**Serum metabolites of adults with culture-negative sepsis**

Serum was taken at the time of sepsis diagnosis from adults who met Sepsis-3 criteria but whose clinically indicated microbiological cultures were all negative. Metabolites were measured by widely targeted LC-MS/MS on a triple quadrupole in multiple reaction monitoring mode, in positive and negative ion modes. Identities were assigned against a library of authentic standards.

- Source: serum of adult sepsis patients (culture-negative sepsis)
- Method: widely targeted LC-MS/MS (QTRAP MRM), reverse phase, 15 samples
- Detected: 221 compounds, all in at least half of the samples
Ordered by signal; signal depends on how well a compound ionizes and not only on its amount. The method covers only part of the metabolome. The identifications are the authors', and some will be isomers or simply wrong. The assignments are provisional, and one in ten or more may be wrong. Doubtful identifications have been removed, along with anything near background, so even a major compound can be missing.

| metabolite | detected in |
| --- | --- |
| FA 18:2 | 15/15 |
| CAR 2:0 | 15/15 |
| LPE 18:2 | 15/15 |
| LPE 16:0 | 15/15 |
| LPC 22:6 | 15/15 |
| FA 16:1 | 15/15 |
| LPC 20:4 | 15/15 |
| LPC 16:1 | 15/15 |
| LPE 20:4 | 15/15 |
| Valine | 15/15 |
| Guanidoacetic acid | 15/15 |
| Lysine | 15/15 |
| Proline | 15/15 |
| Tryptophan | 15/15 |
| Pyroglutamic acid | 15/15 |
| LPC 18:2 | 15/15 |
| Dehydroepiandrosterone sulfate | 15/15 |
| LPC 14:0 | 15/15 |
| Leucine | 15/15 |
| Urea | 15/15 |
| LPE 22:6 | 15/15 |
| Choline | 15/15 |
| Uric acid | 15/15 |
| LPC 16:0 | 15/15 |
| LPC 20:5 | 15/15 |
| LPE 18:1 | 15/15 |
| LPC 18:3 | 15/15 |
| FA 14:1 | 15/15 |
| CMPF | 15/15 |
| LPC 15:0 | 15/15 |
| 2-Hydroxybutyric acid | 15/15 |
| Betaine | 15/15 |
| 2-Hydroxy-3-methylbutyric acid | 15/15 |
| Lauric acid | 15/15 |
| LPC 22:5 | 15/15 |
| Creatine | 15/15 |
| 3-Hydroxybutyric acid | 15/15 |
| N1-Methyl-4-pyridone-3-carboxamide | 15/15 |
| CAR 10:0 | 15/15 |
| N1-Methyl-2-pyridone-5-carboxamide | 15/15 |
| CAR 18:1 | 15/15 |
| Acetylglycine | 15/15 |
| Pentadecanoic acid | 15/15 |
| CAR 16:0 | 15/15 |
| CAR 3:0 | 15/15 |
| Hypoxanthine | 15/15 |
| CAR 8:0 | 15/15 |
| Arachidonic acid | 15/15 |
| Ornithine | 15/15 |
| S1P 18:1;O2 | 15/15 |
| FA 22:4 | 15/15 |
| CAR 18:2 | 15/15 |
| Glycochenodeoxycholic acid | 15/15 |
| CAR 5:0 | 15/15 |
| Pro-Hyp | 15/15 |
| Cholic acid | 15/15 |
| Lithocholic acid | 15/15 |
| CAR 10:1 | 15/15 |
| Methionine | 15/15 |
| Pseudouridine | 15/15 |
| LPC O-16:0 | 15/15 |
| N-Acetylornithine or Arginine | 15/15 |
| gamma-Glu-Phe | 15/15 |
| CAR 6:0 | 15/15 |
| CAR 14:1 | 15/15 |
| Indoxyl sulfate | 15/15 |
| Glutamine | 15/15 |
| CAR 12:0 | 15/15 |
| Biliverdin | 15/15 |
| LPA 16:0 | 15/15 |
| Isoleucine | 15/15 |
| Alanine | 15/15 |
| FA 22:5 | 15/15 |
| LPA 18:2 | 15/15 |
| CAR 4:0;OH | 15/15 |
| 4-Guanidinobutanoic acid | 15/15 |
| CAR 18:0 | 15/15 |
| Indole-3-acetic acid | 15/15 |
| Hydroxyphenyllactic acid | 15/15 |
| SPB 18:1;O2 | 15/15 |
| Cortisol | 15/15 |
| Glycerophosphocholine | 15/15 |
| Tyrosine | 15/15 |
| Azelaic acid | 15/15 |
| 5'-Methylthioadenosine | 15/15 |
| Urocanic acid | 15/15 |
| LPC O-16:1 | 15/15 |
| Xanthine | 15/15 |
| CAR 14:2 | 15/15 |
| 12-HETE | 15/15 |
| Citrulline | 15/15 |
| CAR 16:1 | 15/15 |
| Stachydrine | 15/15 |
| Nicotinamide | 15/15 |
| LPC 18:0 | 15/15 |
| Leu-Ala | 15/15 |
| CAR 12:1 | 15/15 |
| Methylmalonic acid | 15/15 |
| Citric acid or Isocitric acid | 15/15 |
| Cystine | 15/15 |
| Heptadecanoic acid | 13/15 |
| Homocysteine | 15/15 |
| Succinic acid | 15/15 |
| LPC 18:1 | 15/15 |
| Glycoursodeoxycholic acid | 15/15 |
| CAR 14:0 | 15/15 |
| 7-Methylguanine | 15/15 |
| Threonine | 15/15 |
| 5-Acetylamino-6-formylamino-3-methyluracil | 15/15 |
| Adenine | 15/15 |
| Histidine | 15/15 |
| LPC 17:0 | 14/15 |
| N2,N2-Dimethylguanosine | 15/15 |
| Pantothenic acid | 15/15 |
| N6,N6,N6-Trimethyllysine | 15/15 |
| LPE P-16:0 | 15/15 |
| Glucose | 15/15 |
| Biotin | 15/15 |
| Dimethylarginine or SDMA | 15/15 |
| Aspartic acid | 15/15 |
| LPA 20:4 | 15/15 |
| Uracil | 15/15 |
| N-Acetylalanine | 15/15 |
| LPC 20:2 | 14/15 |
| Nicotinuric acid | 15/15 |
| Leu-Leu | 15/15 |
| 4-Hydroxyphenylacetic acid | 15/15 |
| Cholesterol | 15/15 |
| Glycocholic acid | 15/15 |
| 9-HODE | 15/15 |
| LPC O-18:0 | 14/15 |
| Propionylglycine | 15/15 |
| Fructose | 15/15 |
| Cortisone | 15/15 |
| Lactic acid | 15/15 |
| Serine | 15/15 |
| N-Acetylleucine | 15/15 |
| Riboflavin | 15/15 |
| 1-Methylhistidine | 15/15 |
| 3-Hydroxy-3-methylglutaric acid | 15/15 |
| Imidazolepropionic acid | 15/15 |
| 1-Methyladenosine or N6-Methyladenosine | 15/15 |
| Allantoin | 14/15 |
| N-Acetylvaline | 15/15 |
| Nicotinic acid | 15/15 |
| Malic acid | 15/15 |
| Asparagine | 15/15 |
| Pyruvic acid | 15/15 |
| Taurine | 15/15 |
| Homoarginine | 15/15 |
| 2-Hydroxyisocaproic acid | 15/15 |
| 12,13-DiHOME | 15/15 |
| N-Acetylglutamine | 13/15 |
| Adipic acid | 15/15 |
| 2-Hydroxyglutaric acid | 15/15 |
| Uridine | 15/15 |
| myo-Inositol | 15/15 |
| Cysteine | 15/15 |
| gamma-CEHC | 15/15 |
| 2-Aminoadipic acid | 15/15 |
| N1,N8-Diacetylspermidine | 15/15 |
| N4-Acetylcytidine | 15/15 |
| Leu-Gly | 15/15 |
| LPA 18:1 | 15/15 |
| Ala-Phe | 15/15 |
| Hippuric acid | 15/15 |
| Trigonelline | 13/15 |
| N-Lactoyl-phenylalanine | 15/15 |
| FA 18:3 | 15/15 |
| Methylguanidine | 15/15 |
| Androstenedione | 15/15 |
| Corticosterone | 13/15 |
| N6-Acetyllysine | 15/15 |
| 3-Methylhistidine | 14/15 |
| Glycolithocholic acid | 15/15 |
| Gluconic acid | 15/15 |
| Taurochenodeoxycholic acid | 14/15 |
| Quinolinic acid | 15/15 |
| 7-Ketolithocholic acid | 12/15 |
| Docosahexaenoic acid | 15/15 |
| Phe-Ala | 15/15 |
| Imidazoleacetic acid | 15/15 |
| Orotic acid | 15/15 |
| N-Acetyltyrosine | 15/15 |
| N-Acetylphenylalanine | 15/15 |
| 3-Methoxy-4-hydroxyphenylglycol sulfate | 15/15 |
| gamma-Glu-Gln | 15/15 |
| N-Acetylglucosamine | 14/15 |
| Ketoleucine | 15/15 |
| Paraxanthine | 11/15 |
| N-Acetylaspartic acid | 15/15 |
| N-Acetylneuraminic acid | 15/15 |
| Glyceric acid | 15/15 |
| N-Acetylmethionine | 15/15 |
| Homocitrulline | 15/15 |
| FA 20:2 | 14/15 |
| 3-Hydroxyhippuric acid | 15/15 |
| Indole-3-propionic acid | 13/15 |
| Indolelactic acid | 15/15 |
| Myristic acid | 15/15 |
| MG 16:0 | 15/15 |
| Aconitic acid | 15/15 |
| Phenylacetic acid | 14/15 |
| N-Acetylthreonine | 15/15 |
| Glucuronic acid | 12/15 |
| gamma-Glu-Ala | 15/15 |
| 5-Methyluridine | 14/15 |
| Caffeine | 15/15 |
| N-Acetylarginine | 15/15 |
| 3-Hydroxyanthranilic acid | 15/15 |
| Palmitoylethanolamide | 15/15 |
| trans-3'-Hydroxycotinine | 11/15 |
| N1-Acetylspermidine | 12/15 |
| Thiamine | 15/15 |
| 4-Hydroxyhippuric acid | 15/15 |
| Hypotaurine | 15/15 |
| 5-Hydroxylysine | 14/15 |
| S-Adenosylhomocysteine | 15/15 |
| 3-Methylxanthine | 15/15 |
| Gly-Pro | 15/15 |
| MG 18:1 | 11/15 |

The strongest signals come from lysophospholipids, free fatty acids such as linoleic and palmitoleic acid, and acetylcarnitine, followed by amino acids. Ranks depend on how well each compound ionizes, so they are not strictly amounts. Exposure markers such as caffeine, paraxanthine and the nicotine metabolite trans-3'-hydroxycotinine are detected, which reflects the patients' diets and habits.